# Reverse-phase LC-MS/MS profile of lettuce leaf surface rinses seven days after mock inoculation

Lettuce plants of many genotypes had a leaf dipped in and infiltrated with sterile water containing the surfactant Silwet L-77 as a mock treatment. Seven days later the leaf surface was rinsed and the filter-sterilized rinse was profiled by reverse-phase liquid chromatography–tandem mass spectrometry. This is the control for leaves inoculated with Escherichia coli O157:H7.

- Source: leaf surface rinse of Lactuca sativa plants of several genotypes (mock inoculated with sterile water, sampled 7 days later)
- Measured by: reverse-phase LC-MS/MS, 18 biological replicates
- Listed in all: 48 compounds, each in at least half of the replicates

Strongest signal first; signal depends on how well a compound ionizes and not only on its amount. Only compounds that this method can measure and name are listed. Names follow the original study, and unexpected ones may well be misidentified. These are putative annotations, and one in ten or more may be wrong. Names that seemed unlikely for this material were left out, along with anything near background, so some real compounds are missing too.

Name	Seen in
Pro-Ile	18/18
Trp-Trp	18/18
Trp-Phe	18/18
Pro-Pro	18/18
Tyr-Met	18/18
trans-Aconitic acid	18/18
Thr-Tyr	18/18
Thr-Leu	18/18
Trp-Leu	18/18
Tyr-Trp	18/18
Tyrosine	18/18
Succinic acid	18/18
Ile-Phe	18/18
Thr-Phe	18/18
Tyr-Glu	18/18
Phe-Phe	18/18
Trp-Ser	18/18
Trp-Gly	18/18
Phenylalanine	18/18
Thr-Trp	18/18
Tryptophan	18/18
Glutamic acid	18/18
Tyr-Ala	18/18
Trp-Glu	18/18
Ferulic acid	18/18
Trp-Thr	18/18
Tyr-Pro	18/18
Val-Phe	18/18
Tyr-Leu	18/18
Val-Val	18/18
Val-Ile	18/18
Trp-Ala	18/18
Ser-Phe	18/18
Tyr-Gln	18/18
Sucrose	18/18
Val-Ala	18/18
Ser-Leu	18/18
Leu-Pro	18/18
Ser-Trp	18/18
Tyr-Gly	18/18
Trp-Val	18/18
Adenosine	16/18
Met-Val	18/18
Trp-Pro	18/18
Ile-Arg	17/18
LPC 18:2	18/18
Phe-Val	18/18
Ile-Ile	14/18

Much of the annotated list consists of dipeptides rich in aromatic residues, such as Trp-Trp, Trp-Phe and Tyr-Met, which are well retained in reverse-phase chromatography. trans-Aconitic acid, succinic acid and the phenolic ferulic acid also appear. Dipeptide annotations from untargeted MS/MS can confuse isomers and residue order, so individual names should be treated as tentative.